Succinimide

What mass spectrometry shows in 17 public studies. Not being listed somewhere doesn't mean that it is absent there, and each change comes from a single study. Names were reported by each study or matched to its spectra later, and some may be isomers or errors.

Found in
blood plasma (Homo sapiens)  9 studies
blood serum (Homo sapiens)  4 studies
urine (Homo sapiens)  2 studies
feces (Homo sapiens)  1 study
heart (Mus musculus)  1 study
cecal content (Rattus norvegicus)  1 study